Small molecules in human blood plasma from people without a tumour (ZIC-pHILIC LC-MS)

Plasma was collected with EDTA from healthy adults recruited as no-tumour controls for a kidney cancer biomarker study. Samples were taken at no fixed time of day and with no requirement to fast. Extracts were separated on a polymeric zwitterionic HILIC column at high pH, which suits acids such as fatty acids, organic acids and sulfated conjugates.

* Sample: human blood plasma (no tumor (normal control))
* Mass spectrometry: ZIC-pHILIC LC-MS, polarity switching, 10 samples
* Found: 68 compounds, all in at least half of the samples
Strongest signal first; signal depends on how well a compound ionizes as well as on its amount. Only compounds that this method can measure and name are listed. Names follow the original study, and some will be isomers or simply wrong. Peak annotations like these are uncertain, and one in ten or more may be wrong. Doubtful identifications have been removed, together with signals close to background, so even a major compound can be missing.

Palmitic acid; Oleic acid; Stachydrine; Citric acid; Pyruvic acid; p-Cresol sulfate; Malic acid; Dehydroepiandrosterone sulfate; gamma-Linolenic acid; Indoxyl sulfate; Myristic acid; Palmitoleic acid; Androsterone sulfate; CAR 3:0; Docosahexaenoic acid; Arachidic acid; Arachidonic acid; Lauric acid.
AMP; Cholesterol sulfate; Indolelactic acid; Imidazolelactic acid; Gluconic acid; Xanthine; N-Acetylcarnosine; CAR 5:0; Pantothenic acid; Myristoleic acid; 12-Hydroxydodecanoic acid; Chenodeoxycholic acid; FA 20:2; Glycochenodeoxycholic acid; 3-Oxododecanoic acid; Pentadecanoic acid; FA 22:5; Androsterone glucuronide.
Tocopherol; N-Acetylvaline; gamma-Glu-Val; EPA; Indole-3-pyruvic acid; 8-Hydroxyoctanoic acid; 3-Oxodecanoic acid; N-Propionylalanine; 1-Methylhypoxanthine; Phenyllactic acid; 3-Phosphoglyceric acid; Eugenol sulfate; N-Acetylhistidine; S1P; Lutein; Orotidine; N-Acetylglutamine; Nervonic acid.
Orotic acid; Carbamoylaspartic acid; 2-Oxoglutaric acid; Taurochenodeoxycholic acid; Ascorbic acid; N4-Acetylcytidine; Xanthurenic acid; Quinic acid; Ala-Pro; N-Acetylphenylalanine; N-Acetylproline; Allantoic acid; Trehalose; N-Acetyltaurine.

Free fatty acids, led by palmitic and oleic acid, dominate the signal, followed by stachydrine, a betaine found in citrus and other foods, and citric and pyruvic acid. Sulfated conjugates are well represented: gut-microbial p-cresol sulfate and indoxyl sulfate, and the steroid sulfates DHEA sulfate and androsterone sulfate.